== Metabolites of human MDA-MB-231 breast cancer cells (rows 1–253 of 507) ==

MDA-MB-231 is a highly invasive, triple-negative human breast cancer cell line. Cells grown in DMEM with fetal bovine serum were washed in cold PBS, extracted with methanol and run on an untargeted panel of polar metabolites and lipids.

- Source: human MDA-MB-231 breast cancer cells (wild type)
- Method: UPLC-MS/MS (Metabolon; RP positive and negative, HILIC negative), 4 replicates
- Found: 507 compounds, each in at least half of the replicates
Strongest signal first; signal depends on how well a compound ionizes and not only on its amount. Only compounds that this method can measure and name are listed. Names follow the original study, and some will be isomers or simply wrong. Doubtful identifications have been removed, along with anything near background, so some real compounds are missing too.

1. Glutamic acid
2. Proline
3. Phosphocholine
4. Glutamine
5. Malic acid
6. Threonine
7. Isoleucine
8. PC 16:0_18:1
9. Phenylalanine
10. Leucine
11. Aspartic acid
12. Valine
13. Stearic acid
14. Glutathione
15. PC 18:0_18:1
16. Palmitic acid
17. Creatine
18. Lactic acid
19. Methionine
20. Phosphate
21. Glycine
22. Choline
23. Cholesterol
24. Alanine
25. Guanine
26. Tyrosine
27. Succinic acid
28. Pantothenic acid
29. PC 18:0_18:2 (tentative)
30. PE 18:0_18:1
31. PC 16:0_16:1 (tentative)
32. Inosine
33. SM 18:1;O2/24:1 or SM 18:2;O2/24:0 (tentative)
34. Erythronic acid (tentative)
35. SM 34:1;O2
36. PC 18:1_18:1
37. Betaine
38. N-Acetylglutamic acid
39. Tryptophan
40. Oleic acid or Vaccenic acid
41. Hypoxanthine
42. PE 18:1_18:1
43. PS 18:0_18:1
44. Pyroglutamic acid
45. Uracil
46. Serine
47. Lysine
48. PC 14:0_16:0
49. trans-4-Hydroxyproline
50. Arginine
51. 2-Oxoglutaric acid
52. 1-Methylnicotinamide
53. CAR 2:0
54. PE P-18:0/20:4 (tentative)
55. PE 18:0_20:4
56. LPC 18:0
57. CAR 3:0
58. Cysteine
59. PC 16:0_20:4
60. Guanosine
61. Asparagine
62. PC 18:0_20:4
63. Cer 18:1;O2/16:0
64. UDP-N-acetylglucosamine or UDP-N-acetylgalactosamine
65. Carnitine
66. PE P-16:0/20:4 (tentative)
67. Deoxycarnitine
68. PI 18:0_20:4
69. Cytidine
70. PC 16:0_16:0
71. CAR 16:0
72. Fumaric acid
73. SM 18:0;O2/16:0 (tentative)
74. myo-Inositol
75. Myristic acid
76. LPC 16:0
77. CAR 4:0
78. SM 18:1;O2/24:0
79. Nicotinamide
80. PE P-18:0/18:1
81. SM 18:2;O2/16:0 or SM 18:1;O2/16:1 (tentative)
82. 5'-Methylthioadenosine
83. CAR 18:1
84. DG 16:0_18:1 (tentative)
85. Uridine
86. PE 16:0_18:1
87. PC 16:0_18:0
88. N-Acetylserine
89. beta-Citrylglutamic acid
90. PE 18:1_20:4 (tentative)
91. beta-Alanine
92. LPC 18:1
93. SM 18:1;O2/22:0 (tentative)
94. DG 18:1_18:1 (tentative)
95. LPE 18:0
96. PE P-16:0/18:1 (tentative)
97. Hypotaurine
98. SM 41:2;O2 (tentative)
99. Adenosine
100. Glycerophosphoinositol (tentative)
101. HexCer 18:1;O2/24:1 (tentative)
102. PC 16:0_22:6
103. SM 18:1;O2/14:0 or SM 16:1;O2/16:0 (tentative)
104. N-Acetylaspartic acid
105. 3-Hydroxy-3-methylglutaric acid
106. LPE P-18:0 (tentative)
107. PI 18:0_18:1 (tentative)
108. PC P-16:0/18:1 (tentative)
109. Cer 18:2;O2/24:1 (tentative)
110. PC 18:1_22:6 (tentative)
111. Taurine
112. 1-Methylhistidine
113. SM 42:3;O2 (tentative)
114. Thioproline
115. Histidine
116. PS 18:0_18:2
117. FA 20:1
118. Citrulline
119. CAR 14:0
120. NAD+
121. HexCer 18:1;O2/16:0
122. Cer 18:0;O2/16:0
123. SM 33:1;O2 (tentative)
124. PE 16:0_18:2
125. 5-Aminopentanoic acid
126. N-Acetylneuraminic acid
127. 5-Aminovaleric acid betaine
128. Gulonic acid (tentative)
129. CAR 18:0
130. Citric acid
131. PG 16:0_18:1
132. Ornithine
133. Glycerophosphoglycerol
134. N-Acetylputrescine
135. SM 18:1;O2/22:1 or SM 18:2;O2/22:0 or SM 16:1;O2/24:1 (tentative)
136. PS 18:1_18:1
137. PI 18:1_18:1
138. Creatinine
139. Palmitoleic acid
140. Sphingosine
141. Cer 18:2;O2/22:0 (tentative)
142. PC 18:0_22:6
143. Cer 18:1;O2/18:0 (tentative)
144. PC P-16:0/16:1 (tentative)
145. CMP
146. Glycerophosphoethanolamine
147. DG 16:0_18:2 (tentative)
148. LPE P-16:0 (tentative)
149. PI 16:0_18:1 (tentative)
150. Saccharopine
151. PE 18:1_18:2 (tentative)
152. PC 14:0_20:4 (tentative)
153. PE 16:0_20:4 (tentative)
154. N6,N6,N6-Trimethyllysine
155. CAR 16:1 (tentative)
156. PE 16:1_18:1 (tentative)
157. PI 18:0_18:2
158. LPE 18:1
159. Ethylmalonic acid
160. DG 14:0_18:1 or DG 16:0_16:1 (tentative)
161. Thiamine
162. Arachidic acid
163. SM 18:1;O2/23:0 (tentative)
164. ADMA or SDMA
165. SM 38:0;O2 (tentative)
166. PS 18:0_20:4
167. UDP-glucose
168. PC P-16:0/16:0 (tentative)
169. FA 22:1
170. Cer 18:2;O2/16:0 (tentative)
171. N-Acetylglutamine
172. Spermidine
173. SM 39:1;O2 (tentative)
174. 2-Methylcitric acid
175. Pentadecanoic acid
176. PE 18:0_22:6 (tentative)
177. Cer 18:2;O2/18:0 (tentative)
178. PG 18:0_18:1
179. Ribonic acid
180. Glycerol
181. HexCer 18:2;O2/24:1 (tentative)
182. CDP-choline
183. Mannitol or Sorbitol
184. LPE 16:0
185. Pyridoxine
186. Cer 40:2;O2 (tentative)
187. Allantoin
188. Isocitric acid
189. DG 16:1_18:1 (tentative)
190. Pyridoxal
191. Adenine
192. N-Acetylaspartylglutamic acid
193. DG 18:0_20:4 (tentative)
194. S-Adenosylmethionine
195. DG 18:1_20:4 (tentative)
196. PE 18:1_22:6 (tentative)
197. Stearoyl ethanolamide
198. Lauric acid
199. SM 18:1;O2/18:0
200. SM 18:0;O2/14:0 (tentative)
201. Sphinganine
202. UDP-glucuronic acid
203. SM 18:0;O2/22:0 (tentative)
204. 2-Hydroxyglutaric acid
205. LPS 18:0 (tentative)
206. DG 16:0_20:4 (tentative)
207. Cys-Gly
208. gamma-Glu-Glu
209. N-Acetylmethionine
210. LPC 24:0
211. Heptadecanoic acid
212. Orotidine
213. Mead acid
214. Glutathione disulfide
215. SM 38:1;O2 (tentative)
216. N-Acetylalanine
217. HexCer 18:2;O2/22:0 (tentative)
218. FA 20:2
219. Pipecolic acid
220. 4-Hydroxyphenyllactic acid
221. gamma-Glu-Cys
222. Arachidonic acid
223. Ergothioneine
224. LPC 16:1 (tentative)
225. SM 18:1;O2/18:1 or SM 18:2;O2/18:0
226. SM 36:0;O2 (tentative)
227. Methionine sulfoxide
228. Cer 32:1;O2 (tentative)
229. Fructose 6-phosphate
230. 2-Hydroxypalmitic acid
231. Docosahexaenoic acid
232. Coenzyme A
233. LacCer 18:1;O2/24:1 (tentative)
234. Argininosuccinic acid
235. gamma-Glu-Gln
236. Threonic acid
237. 15-Methylpalmitic acid
238. DG 16:0_20:3 (tentative)
239. Pyridoxamine
240. PE 16:0_22:6 (tentative)
241. N-Acetylglucosamine 6-phosphate
242. CMP-N-acetylneuraminic acid
243. CAR 5:0
244. Cer 18:1;O2/17:0 (tentative)
245. HexCer 18:1;O2/18:0
246. CAR 18:2 (tentative)
247. Cer 38:1;O2 (tentative)
248. PE P-16:0/18:2 (tentative)
249. S-Adenosylhomocysteine
250. LacCer 18:1;O2/16:0
251. Sedoheptulose 7-phosphate
252. epsilon-(gamma-Glutamyl)lysine
253. Pyruvic acid

Glutamate is the most prominent compound, ahead of proline, phosphocholine and glutamine. Phosphocholine, a precursor of phosphatidylcholine synthesis, ranks high, alongside the TCA-cycle intermediate malate and the antioxidant glutathione.